Liver metabolites of male C57BL/6J mice on a modified 30% cellulose diet versus a regular diet

Young male C57BL/6J mice ate ad libitum for two weeks, either the standard AIN-93G diet or a modified formulation of a diet in which 30% of the macronutrients were replaced by indigestible cellulose. The study presents this modified high-fiber diet as a candidate mimic of caloric restriction that does not reduce food intake. Liver extracts were compared by untargeted reverse-phase LC-MS in negative mode.

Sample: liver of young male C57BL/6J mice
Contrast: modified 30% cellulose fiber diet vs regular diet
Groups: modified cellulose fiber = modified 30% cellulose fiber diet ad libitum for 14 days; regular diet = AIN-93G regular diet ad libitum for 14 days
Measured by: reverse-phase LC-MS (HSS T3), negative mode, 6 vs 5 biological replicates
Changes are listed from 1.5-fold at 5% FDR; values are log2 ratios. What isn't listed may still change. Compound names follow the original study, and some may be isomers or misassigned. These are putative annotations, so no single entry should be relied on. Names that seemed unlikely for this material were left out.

Of 226 compounds compared, 17 were higher and 3 lower in “modified cellulose fiber” than in “regular diet”.

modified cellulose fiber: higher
compound	log2_fold_change	q
Lysine	+2.6	0.001
Citrulline	+2.5	0.002
LPI 18:2	+2.0	0.001
N-Acetylarginine	+1.7	0.008
LPI 18:1	+1.6	0.02
N6-Acetyllysine	+1.5	0.0006
Linoleic acid	+1.3	0.02
alpha-Linolenic acid	+1.3	0.03
FA 20:2	+1.2	0.02
Docosahexaenoic acid	+1.1	0.01
Pyridoxal 5'-phosphate	+1.1	0.04
Docosapentaenoic acid	+1.0	0.02
LPG 18:2	+1.0	0.03
LPC 20:2	+0.8	0.01
LPE 18:1	+0.7	0.01
LPC 20:1	+0.7	0.02
LPI 20:4	+0.6	0.02

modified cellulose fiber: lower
name	log2_fold_change	q
Ile-Ile	-2.1	0.0003
Phe-Phe	-2.0	0.0003
Cer 18:1;O2/24:1	-1.7	0.02

Free lysine is 6.1-fold higher, along with N6-acetyllysine, and citrulline and N-acetylarginine are also raised. Several free polyunsaturated fatty acids rise about two-fold, including linoleic, alpha-linolenic, docosahexaenoic and docosapentaenoic acids.